**Protein abundance in the first stem node of Arabidopsis thaliana (1 to 271 of 13585)**

This sample is the first node of the flowering stem, the point where a cauline leaf and side branch attach, taken from 30-day-old Arabidopsis thaliana Col-0 plants. The plants were grown under continuous light at 22 °C. Material from several plants was pooled, and proteins were measured by label-free mass spectrometry.

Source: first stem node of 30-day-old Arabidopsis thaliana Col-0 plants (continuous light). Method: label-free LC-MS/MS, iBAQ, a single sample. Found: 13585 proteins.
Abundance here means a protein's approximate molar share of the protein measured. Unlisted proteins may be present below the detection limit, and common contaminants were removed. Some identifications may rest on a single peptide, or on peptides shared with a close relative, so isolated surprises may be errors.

rbcL (Ribulose bisphosphate carboxylase large chain) [O03042]: 25000 ppm; RBCS-2B (Ribulose bisphosphate carboxylase small subunit 2B, chloroplastic) [P10797]: 13000 ppm; LTP4 (Non-specific lipid-transfer protein 4) [Q9LLR6]: 8900 ppm; TIP1-2 (Aquaporin TIP1-2) [Q41963]: 7200 ppm; TUBB3 [AT5G62700]: 6500 ppm; DRT112 (Plastocyanin major isoform, chloroplastic) [P42699]: 6400 ppm; MS1 (5-methyltetrahydropteroyltriglutamate--homocysteine methyltransferase 1) [O50008]: 6300 ppm; psbB (Photosystem II CP47 reaction center protein) [P56777]: 6000 ppm; TGG2 (Myrosinase 2) [Q9C5C2]: 6000 ppm; TUBA4 [AT1G50010]: 5700 ppm; METK3 (S-adenosylmethionine synthase 3) [Q9SJL8]: 5200 ppm; TIP1-1 (Aquaporin TIP1-1) [P25818]: 5100 ppm; GAPC1 (Glyceraldehyde-3-phosphate dehydrogenase GAPC1, cytosolic) [P25858]: 4900 ppm; A1 [AT5G60390]: 4900 ppm; RCA (Ribulose bisphosphate carboxylase/oxygenase activase, chloroplastic) [P10896]: 4900 ppm; CAT3 (Catalase-3) [Q42547]: 4800 ppm; psbA (Photosystem II protein D1) [P83755]: 4700 ppm; SAHH1 (Adenosylhomocysteinase 1) [O23255]: 4600 ppm; atpB (ATP synthase subunit beta, chloroplastic) [P19366]: 4300 ppm; PSBO1 (Oxygen-evolving enhancer protein 1-1, chloroplastic) [P23321]: 4200 ppm.
ACT7 (Actin-7) [P53492]: 4100 ppm; LHCB1.1 [AT1G29920]: 4000 ppm; GSTF9 (Glutathione S-transferase F9) [O80852]: 3900 ppm; DHAR1 (Glutathione S-transferase DHAR1, mitochondrial) [Q9FWR4]: 3800 ppm; psbC (Photosystem II CP43 reaction center protein) [P56778]: 3800 ppm; At1g75280 (Isoflavone reductase homolog P3) [P52577]: 3700 ppm; PSBP1 (Oxygen-evolving enhancer protein 2-1, chloroplastic) [Q42029]: 3700 ppm; psbD (Photosystem II D2 protein) [P56761]: 3600 ppm; RBCS-1A (Ribulose bisphosphate carboxylase small subunit 1A, chloroplastic) [P10795]: 3600 ppm; psaC (Photosystem I iron-sulfur center) [P62090]: 3500 ppm; OMT1 (Flavone 3'-O-methyltransferase 1) [Q9FK25]: 3400 ppm; TGG1 (Myrosinase 1) [P37702]: 3100 ppm; APX1 (L-ascorbate peroxidase 1, cytosolic) [Q05431]: 3100 ppm; CYP18-4 (Peptidyl-prolyl cis-trans isomerase CYP18-4) [Q42406]: 3000 ppm; LTP3 (Non-specific lipid-transfer protein 3) [Q9LLR7]: 3000 ppm; CSD1 (Superoxide dismutase [Cu-Zn] 1) [P24704]: 2900 ppm; At5g08690 (ATP synthase subunit beta-2, mitochondrial) [P83484]: 2900 ppm; CYP19-1 (Peptidyl-prolyl cis-trans isomerase CYP19-1) [Q38900]: 2800 ppm; LHCB5 (Chlorophyll a-b binding protein CP26, chloroplastic) [Q9XF89]: 2800 ppm; ADK1 (Adenosine kinase 1) [Q9SF85]: 2800 ppm.
PGK1 (Phosphoglycerate kinase 1, chloroplastic) [Q9LD57]: 2800 ppm; LHCA3 (Photosystem I chlorophyll a/b-binding protein 3-1, chloroplastic) [Q9SY97]: 2700 ppm; psaD1 (Photosystem I reaction center subunit II-1, chloroplastic) [Q9S7H1]: 2700 ppm; RPS8A (Small ribosomal subunit protein eS8z) [Q93VG5]: 2600 ppm; psbH (Photosystem II reaction center protein H) [P56780]: 2600 ppm; CCOAOMT1 (Caffeoyl-CoA O-methyltransferase 1) [O49499]: 2500 ppm; BGLU18 (Beta-D-glucopyranosyl abscisate beta-glucosidase) [Q9SE50]: 2500 ppm; At1g53240 (Malate dehydrogenase 1, mitochondrial) [Q9ZP06]: 2500 ppm; SBT3.13 (Subtilisin-like protease SBT3.13) [Q8GUK4]: 2500 ppm; TRX3 (Thioredoxin H3) [Q42403]: 2400 ppm; atpA (ATP synthase subunit alpha, chloroplastic) [P56757]: 2400 ppm; At3g62290 (AT3G62290 protein) [AT3G62290]: 2400 ppm; psbF (Cytochrome b559 subunit beta) [P62095]: 2400 ppm; CYP18-3 (Peptidyl-prolyl cis-trans isomerase CYP18-3) [P34790]: 2400 ppm; ACT2 (Actin-2) [Q96292]: 2300 ppm; psaA (Photosystem I P700 chlorophyll a apoprotein A1) [P56766]: 2300 ppm; GDCST (Aminomethyltransferase, mitochondrial) [O65396]: 2200 ppm; SHM4 (Serine hydroxymethyltransferase 4) [O23254]: 2200 ppm; FLA11 (Fasciclin-like arabinogalactan protein 11) [Q8LEJ6]: 2200 ppm; TKL-1 (Transketolase-1, chloroplastic) [Q8RWV0]: 2200 ppm.
GAPA1 (Glyceraldehyde-3-phosphate dehydrogenase GAPA1, chloroplastic) [P25856]: 2200 ppm; MDH1 (Malate dehydrogenase 1, cytoplasmic) [P93819]: 2200 ppm; PSBQ1 (Oxygen-evolving enhancer protein 3-1, chloroplastic) [Q9XFT3]: 2200 ppm; GSTU20 (Glutathione S-transferase U20) [Q8L7C9]: 2100 ppm; HSP70-1 (Heat shock 70 kDa protein 1) [P22953]: 2100 ppm; RPL23AB (Large ribosomal subunit protein uL23y) [Q9M3C3]: 2100 ppm; ENO2 (Bifunctional enolase 2/transcriptional activator) [P25696]: 2100 ppm; psaB (Photosystem I P700 chlorophyll a apoprotein A2) [P56767]: 2100 ppm; RPL9B (Large ribosomal subunit protein uL6z/uL6y) [P49209]: 2100 ppm; MLP28 (MLP-like protein 28) [Q9SSK9]: 2100 ppm; XTH24 (Xyloglucan endotransglucosylase/hydrolase protein 24) [P24806]: 2100 ppm; CICDH (Cytosolic isocitrate dehydrogenase [NADP]) [Q9SRZ6]: 2000 ppm; GLN2 (Glutamine synthetase, chloroplastic/mitochondrial) [Q43127]: 2000 ppm; CTIMC (Triosephosphate isomerase, cytosolic) [P48491]: 1900 ppm; FBA8 (Fructose-bisphosphate aldolase 8, cytosolic) [Q9LF98]: 1900 ppm; LOS1 (Elongation factor 2) [Q9ASR1]: 1900 ppm; At2g07698 (ATP synthase subunit alpha, mitochondrial) [AT2G07698]: 1900 ppm; BCA2 (Beta carbonic anhydrase 2, chloroplastic) [P42737]: 1800 ppm; petA (Cytochrome f) [P56771]: 1800 ppm; RPL8C (Large ribosomal subunit protein uL2x) [Q42064]: 1800 ppm.
VHA-B1 (V-type proton ATPase subunit B1) [P11574]: 1800 ppm; GRXC2 (Glutaredoxin-C2) [Q9FNE2]: 1800 ppm; GAPB (Glyceraldehyde-3-phosphate dehydrogenase GAPB, chloroplastic) [P25857]: 1800 ppm; CSD2 (Superoxide dismutase [Cu-Zn] 2, chloroplastic) [O78310]: 1700 ppm; AAC1 (ADP,ATP carrier protein 1, mitochondrial) [P31167]: 1700 ppm; LTP1 (Non-specific lipid-transfer protein 1) [Q42589]: 1700 ppm; PIP1-2 (Aquaporin PIP1-2) [Q06611]: 1700 ppm; RUB1 (Ubiquitin-NEDD8-like protein RUB1) [Q9SHE7]: 1700 ppm; PRXIIB (Peroxiredoxin-2B) [Q9XEX2]: 1700 ppm; METK4 (S-adenosylmethionine synthase 4) [Q9LUT2]: 1700 ppm; At1g72230 ((thale cress) hypothetical protein) [AT1G72230]: 1600 ppm; RPS4B (Small ribosomal subunit protein eS4y) [P49204]: 1600 ppm; PRF2 (Profilin-2) [Q42418]: 1600 ppm; RPL14B (Large ribosomal subunit protein eL14y) [Q9T043]: 1600 ppm; VDAC1 (Mitochondrial outer membrane protein porin 1) [Q9SRH5]: 1600 ppm; TUBB6 (Tubulin beta-6 chain) [P29514]: 1600 ppm; PDF1.2C (Defensin-like protein 17) [Q9FI22]: 1600 ppm; GER3 (Germin-like protein subfamily 3 member 3) [P94072]: 1600 ppm; RPL30C (Large ribosomal subunit protein eL30x) [Q9LSA3]: 1600 ppm; GLX1 (Lactoylglutathione lyase GLX1) [O65398]: 1500 ppm.
PSAF (Photosystem I reaction center subunit III, chloroplastic) [Q9SHE8]: 1500 ppm; BIP2 (Heat shock 70 kDa protein BIP2) [Q39043]: 1500 ppm; SHM1 (Serine hydroxymethyltransferase 1, mitochondrial) [Q9SZJ5]: 1500 ppm; FBA2 (Fructose-bisphosphate aldolase 2, chloroplastic) [Q944G9]: 1500 ppm; RPL5A (Large ribosomal subunit protein uL18z) [Q8LBI1]: 1500 ppm; LHCB6 [AT1G15820]: 1500 ppm; At5g07030 (Peptidase A1 domain-containing protein) [AT5G07030]: 1500 ppm; ERD14 (Dehydrin ERD14) [P42763]: 1500 ppm; XTH4 (Xyloglucan endotransglucosylase/hydrolase protein 4) [Q39099]: 1500 ppm; CAT2 (Catalase-2) [P25819]: 1500 ppm; GLP1 (Germin-like protein subfamily 3 member 1) [P94040]: 1400 ppm; TUFA (Elongation factor Tu, chloroplastic) [P17745]: 1400 ppm; RPSaA (Small ribosomal subunit protein uS2z) [Q08682]: 1400 ppm; PSAL (Photosystem I reaction center subunit XI, chloroplastic) [Q9SUI4]: 1400 ppm; ANN1 (Annexin D1) [Q9SYT0]: 1400 ppm; RPL15A (Large ribosomal subunit protein eL15z) [O23515]: 1400 ppm; HIRD11 (Dehydrin HIRD11) [Q9SLJ2]: 1400 ppm; GLDP1 (Glycine dehydrogenase (decarboxylating) 1, mitochondrial) [Q94B78]: 1400 ppm; SAM2 (S-adenosylmethionine synthase 2) [P17562]: 1400 ppm; JAL35 (Jacalin-related lectin 35) [O04309]: 1300 ppm.
TCTP1 (Translationally-controlled tumor protein 1) [P31265]: 1300 ppm; RAN1 (GTP-binding nuclear protein Ran-1) [P41916]: 1300 ppm; SAM1 (S-adenosylmethionine synthase 1) [P23686]: 1300 ppm; VHA-A (V-type proton ATPase catalytic subunit A) [O23654]: 1300 ppm; TIM (Triosephosphate isomerase, chloroplastic) [Q9SKP6]: 1300 ppm; PCAP1 (Plasma membrane-associated cation-binding protein 1) [Q96262]: 1300 ppm; ADH2 (Alcohol dehydrogenase class-3) [Q96533]: 1300 ppm; CBSX3 (CBS domain-containing protein CBSX3, mitochondrial) [Q9LEV3]: 1300 ppm; VDAC2 (Mitochondrial outer membrane protein porin 2) [Q9FJX3]: 1300 ppm; RPL6B (Large ribosomal subunit protein eL6y) [Q9C9C6]: 1300 ppm; At1g07660 (Histone H4) [P59259]: 1300 ppm; TUBB4 (Tubulin beta-4 chain) [P24636]: 1300 ppm; RPP0B (Large ribosomal subunit protein uL10y) [Q42112]: 1200 ppm; PIP2-1 (Aquaporin PIP2-1) [P43286]: 1200 ppm; RPS13B (Small ribosomal subunit protein uS15y) [P59224]: 1200 ppm; PAL1 (Phenylalanine ammonia-lyase 1) [P35510]: 1200 ppm; RPL27AB (Large ribosomal subunit protein uL15y) [Q9LR33]: 1200 ppm; At1g32060 (Phosphoribulokinase, chloroplastic) [P25697]: 1200 ppm; At2g31390 (Probable fructokinase-1) [Q9SID0]: 1200 ppm; HSP90-2 (Heat shock protein 90-2) [P55737]: 1200 ppm.
RPL28A (Large ribosomal subunit protein eL28z) [O82204]: 1200 ppm; CYP20-3 (Peptidyl-prolyl cis-trans isomerase CYP20-3, chloroplastic) [P34791]: 1200 ppm; BAS1 (2-Cys peroxiredoxin BAS1, chloroplastic) [Q96291]: 1200 ppm; RPS24B (Small ribosomal subunit protein eS24y) [Q8LC83]: 1200 ppm; At5g19510 (Elongation factor 1-beta 2) [Q9SCX3]: 1200 ppm; RPS17B (Small ribosomal subunit protein eS17y) [Q9SJ36]: 1200 ppm; GLN1-3 (Glutamine synthetase cytosolic isozyme 1-3) [Q9LVI8]: 1200 ppm; RPL26A (Large ribosomal subunit protein uL24z) [P51414]: 1200 ppm; RPS20A (Small ribosomal subunit protein uS10z/uS10x) [P49200]: 1200 ppm; HTR2 (Histone H3.1) [P59226]: 1200 ppm; LHCB3 (Chlorophyll a-b binding protein 3, chloroplastic) [Q9S7M0]: 1200 ppm; RPS6B (Small ribosomal subunit protein eS6y) [P51430]: 1100 ppm; PGK3 (Phosphoglycerate kinase 3, cytosolic) [Q9SAJ4]: 1100 ppm; PSBQ2 (Oxygen-evolving enhancer protein 3-2, chloroplastic) [Q41932]: 1100 ppm; PME3 (Pectinesterase/pectinesterase inhibitor 3) [O49006]: 1100 ppm; LHCB4.2 (Chlorophyll a-b binding protein CP29.2, chloroplastic) [Q9XF88]: 1100 ppm; STR16 (Thiosulfate sulfurtransferase 16, chloroplastic) [Q39129]: 1100 ppm; RPL23A (Large ribosomal subunit protein uL14x/uL14z/uL14y) [P49690]: 1100 ppm; CCH (Copper transport protein CCH) [O82089]: 1100 ppm; PER64 (Peroxidase 64) [Q43872]: 1100 ppm.
PLDALPHA1 (Phospholipase D alpha 1) [Q38882]: 1100 ppm; CAD5 (Cinnamyl alcohol dehydrogenase 5) [O49482]: 1100 ppm; RPL18C (Large ribosomal subunit protein eL18x) [Q940B0]: 1100 ppm; RPS11A (Small ribosomal subunit protein uS17z) [P16181]: 1100 ppm; PIP2-7 (Aquaporin PIP2-7) [P93004]: 1100 ppm; FQR1 (NAD(P)H dehydrogenase (quinone) FQR1) [Q9LSQ5]: 1100 ppm; RPS27AB (Ubiquitin-ribosomal protein eS31y fusion protein) [P59232]: 1100 ppm; RPL11B (Large ribosomal subunit protein uL5y/uL5x/uL5w) [P42794]: 1100 ppm; PLAT1 (PLAT domain-containing protein 1) [O65660]: 1100 ppm; At1g30230 (Elongation factor 1-delta 1) [P48006]: 1100 ppm; At5g22580 (Stress-response A/B barrel domain-containing protein At5g22580) [Q9FK81]: 1100 ppm; TUBA3 [AT5G19780]: 1100 ppm; JAL23 (Jacalin-related lectin 23) [O80948]: 1100 ppm; MS2 (5-methyltetrahydropteroyltriglutamate--homocysteine methyltransferase 2) [Q9SRV5]: 1100 ppm; ARP1 (Large ribosomal subunit protein uL3z) [P17094]: 1100 ppm; RPS14C (Small ribosomal subunit protein uS11x) [P42036]: 1100 ppm; NDK1 (Nucleoside diphosphate kinase 1) [P39207]: 1000 ppm; RBCS-1B (Ribulose bisphosphate carboxylase small subunit 1B, chloroplastic) [P10796]: 1000 ppm; MP3 (Probable steroid-binding protein 3) [Q9SK39]: 1000 ppm; MSD1 (Superoxide dismutase [Mn] 1, mitochondrial) [O81235]: 1000 ppm.
LAP1 (Leucine aminopeptidase 1) [P30184]: 1000 ppm; RPL32A (Large ribosomal subunit protein eL32z) [P49211]: 1000 ppm; PRXQ (Peroxiredoxin Q, chloroplastic) [Q9LU86]: 1000 ppm; GLO1 (Glycolate oxidase 1) [Q9LRR9]: 1000 ppm; NADP-ME2 (NADP-dependent malic enzyme 2) [Q9LYG3]: 1000 ppm; H2B (Histone H2B.6) [O23629]: 1000 ppm; LHCA1 (Chlorophyll a-b binding protein 6, chloroplastic) [Q01667]: 1000 ppm; PSAT1 (Phosphoserine aminotransferase 1, chloroplastic) [Q96255]: 1000 ppm; At1g29670 (GDSL esterase/lipase At1g29670) [Q9C7N4]: 1000 ppm; LPD1 (Dihydrolipoyl dehydrogenase 1, mitochondrial) [Q9M5K3]: 1000 ppm; ELF5A-2 (Eukaryotic translation initiation factor 5A-2) [Q93VP3]: 1000 ppm; FDH1 (Formate dehydrogenase, chloroplastic/mitochondrial) [Q9S7E4]: 990 ppm; THFS (Formate--tetrahydrofolate ligase) [Q9SPK5]: 990 ppm; PSBS (Photosystem II 22 kDa protein, chloroplastic) [Q9XF91]: 990 ppm; GGAT1 (Glutamate--glyoxylate aminotransferase 1) [Q9LR30]: 990 ppm; ENODL19 (Early nodulin-like protein 19) [Q9STZ8]: 980 ppm; LFNR1 (Ferredoxin--NADP reductase, leaf isozyme 1, chloroplastic) [Q9FKW6]: 980 ppm; RACK1A (Small ribosomal subunit protein RACK1z) [O24456]: 970 ppm; VDAC3 (Mitochondrial outer membrane protein porin 3) [Q9SMX3]: 970 ppm; GDH3 (Glycine cleavage system H protein 3, mitochondrial) [Q9LQL0]: 970 ppm.
RPL7AB (Large ribosomal subunit protein eL8y) [Q9LZH9]: 970 ppm; PRF1 (Profilin-1) [Q42449]: 970 ppm; MPT3 (Mitochondrial phosphate carrier protein 3, mitochondrial) [Q9FMU6]: 960 ppm; PGIP2 (Polygalacturonase inhibitor 2) [Q9M5J8]: 950 ppm; PIP1-3 (Aquaporin PIP1-3) [Q08733]: 940 ppm; VHA-E1 (V-type proton ATPase subunit E1) [Q39258]: 930 ppm; MTHFR1 (Methylenetetrahydrofolate reductase (NADH) 1) [Q9SE60]: 930 ppm; At3g55800 (Sedoheptulose-1,7-bisphosphatase, chloroplastic) [P46283]: 930 ppm; CPN20 (20 kDa chaperonin, chloroplastic) [O65282]: 900 ppm; RPP2A (Large ribosomal subunit protein P2z) [P51407]: 900 ppm; MPPalpha1 (Probable mitochondrial-processing peptidase subunit alpha-1, mitochondrial) [Q9ZU25]: 900 ppm; PSAH1 (Photosystem I reaction center subunit VI-1, chloroplastic) [Q9SUI7]: 900 ppm; BGLU23 (Beta-glucosidase 23) [Q9SR37]: 890 ppm; MDAR1 (Monodehydroascorbate reductase 1, peroxisomal) [Q9LFA3]: 890 ppm; UXS3 (UDP-glucuronic acid decarboxylase 3) [Q9FIE8]: 890 ppm; PER34 (Peroxidase 34) [Q9SMU8]: 890 ppm; UBC10 (Ubiquitin-conjugating enzyme E2 10) [P35133]: 880 ppm; RPL13B (Large ribosomal subunit protein eL13z) [P41127]: 880 ppm; RIDA (Reactive Intermediate Deaminase A, chloroplastic) [Q94JQ4]: 880 ppm; PATL1 (Patellin-1) [Q56WK6]: 870 ppm.
RPL36C (Large ribosomal subunit protein eL36x) [Q9LZ57]: 870 ppm; MRSA2 (Peptide methionine sulfoxide reductase A2) [Q9LY15]: 870 ppm; RPS2C (Small ribosomal subunit protein uS5x) [P49688]: 870 ppm; RPL17B (Large ribosomal subunit protein uL22y) [P51413]: 860 ppm; LHB1B2 [AT2G34420]: 860 ppm; CYP73A5 (Trans-cinnamate 4-monooxygenase) [P92994]: 860 ppm; SAHH2 (Adenosylhomocysteinase 2) [Q9LK36]: 860 ppm; FLA8 (Fasciclin-like arabinogalactan protein 8) [O22126]: 860 ppm; VHA-G1 (V-type proton ATPase subunit G1) [O82628]: 850 ppm; At1g57720 (Probable elongation factor 1-gamma 2) [Q9FVT2]: 850 ppm; GAD2 (Glutamate decarboxylase 2) [Q42472]: 850 ppm; RPL4D (Large ribosomal subunit protein uL4y) [P49691]: 850 ppm; RD21A (Cysteine proteinase RD21A) [P43297]: 850 ppm; CSP41B (Chloroplast stem-loop binding protein of 41 kDa b, chloroplastic) [Q9SA52]: 850 ppm; RPL18AB (Large ribosomal subunit protein eL20y) [P51418]: 840 ppm; DTC (Mitochondrial dicarboxylate/tricarboxylate transporter DTC) [Q9C5M0]: 840 ppm; UGD2 (UDP-glucose 6-dehydrogenase 2) [Q9LIA8]: 840 ppm; GSTF2 (Glutathione S-transferase F2) [P46422]: 840 ppm; FLA2 (Fasciclin-like arabinogalactan protein 2) [Q9SU13]: 840 ppm; PSAE1 (Photosystem I reaction center subunit IV A, chloroplastic) [Q9S831]: 830 ppm.
At1g09310 (T31J12.3 protein) [AT1G09310]: 830 ppm; FLR1 (Leucine-rich repeat protein FLOR 1) [Q9LH52]: 820 ppm; CSE (Caffeoylshikimate esterase) [Q9C942]: 820 ppm; RPS15AA (Small ribosomal subunit protein uS8z/uS8w) [P42798]: 820 ppm; OASA1 (Cysteine synthase 1) [P47998]: 810 ppm; BCAT4 (Methionine aminotransferase BCAT4) [Q9LE06]: 810 ppm; PGD2 (6-phosphogluconate dehydrogenase, decarboxylating 2) [Q9FWA3]: 810 ppm; CSD3 (Superoxide dismutase [Cu-Zn] 3) [Q9FK60]: 810 ppm; petC (Cytochrome b6-f complex iron-sulfur subunit, chloroplastic) [Q9ZR03]: 810 ppm; RPS23B (Small ribosomal subunit protein uS12y) [P49201]: 800 ppm; PLAT2 (PLAT domain-containing protein 2) [Q9SIE7]: 800 ppm; IMDH1 (3-isopropylmalate dehydrogenase 1, chloroplastic) [Q9FMT1]: 780 ppm; At1g53070 (Lectin-like protein At1g53070) [Q9LNN2]: 770 ppm; AVP1 (Pyrophosphate-energized vacuolar membrane proton pump 1) [P31414]: 770 ppm; At4g23670 (Bet v I/Major latex protein domain-containing protein) [AT4G23670]: 760 ppm; CP31A (31 kDa ribonucleoprotein, chloroplastic) [Q04836]: 760 ppm; APS1 (ATP sulfurylase 1, chloroplastic) [Q9LIK9]: 760 ppm; At5g02160 ((thale cress) hypothetical protein) [AT5G02160]: 760 ppm; PDF2.3 (Defensin-like protein 1) [Q9ZUL7]: 760 ppm; AED3 (Aspartyl protease AED3) [O04496]: 760 ppm.
GRF4 (14-3-3-like protein GF14 phi) [P46077]: 760 ppm; PGLP1A [AT5G36790]: 750 ppm; RPS9B (Small ribosomal subunit protein uS4z) [Q9LXG1]: 750 ppm; GSTF10 (Glutathione S-transferase F10) [P42761]: 750 ppm; At1g23190 (Probable phosphoglucomutase, cytoplasmic 1) [O49299]: 750 ppm; At1g75300 (At1g75300) [AT1G75300]: 740 ppm; SBP2 (Selenium-binding protein 2) [Q93WN0]: 740 ppm; At1g13930 (Nodulin-related protein 2) [Q9XI93]: 740 ppm; PIP2-2 (Aquaporin PIP2-2) [P43287]: 740 ppm; AGP31 (Non-classical arabinogalactan protein 31) [Q9FZA2]: 740 ppm; VHA-c3 [AT4G34720]: 740 ppm.

Besides Rubisco and photosystem proteins from the green stem cortex, the top of the list includes tubulins, the lipid-transfer proteins LTP3 and LTP4, and the methyltransferases CCOAOMT1 and OMT1. CCOAOMT1 and OMT1 act in phenylpropanoid and lignin synthesis. Methionine synthase MS1, SAM synthetase METK3 and adenosylhomocysteinase SAHH1 are also highly ranked; these enzymes supply and recycle methyl donors.